Leaf polar metabolites in Arabidopsis thaliana Col-0 irrigated with 10 mM NaCl versus no salt

Soil-grown Arabidopsis thaliana Col-0 plants received 10 mM NaCl in their nutrient irrigation from 8 days after imbibition. They were compared with plants irrigated without salt, and both were harvested 24 days after imbibition. Polar extracts of rosette leaves were analysed by gas chromatography with time-of-flight mass spectrometry.

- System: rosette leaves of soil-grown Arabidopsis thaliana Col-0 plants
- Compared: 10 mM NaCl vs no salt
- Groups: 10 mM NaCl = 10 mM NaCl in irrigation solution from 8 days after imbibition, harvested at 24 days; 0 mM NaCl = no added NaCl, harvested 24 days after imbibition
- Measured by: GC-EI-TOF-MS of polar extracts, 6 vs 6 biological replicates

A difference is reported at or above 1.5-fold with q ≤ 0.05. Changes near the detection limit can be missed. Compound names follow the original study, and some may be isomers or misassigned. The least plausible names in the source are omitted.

Of 33 compounds compared, none was higher and 5 lower in “10 mM NaCl” than in “0 mM NaCl”.

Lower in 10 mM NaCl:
Compound	Fold change
Fumaric acid	5.9-fold
Succinic acid	4.4-fold
Phosphate	3.3-fold
Malic acid	2.3-fold
Dehydroascorbic acid	1.9-fold

The changes found are decreases with salt: the organic acids fumarate, succinate and malate, along with phosphate and dehydroascorbate. Fumarate falls most, and it is a major carbon store in Arabidopsis leaves. Fumarate, succinate, malate and phosphate stay lower at all higher salt levels in this experiment, most deeply at 50 mM.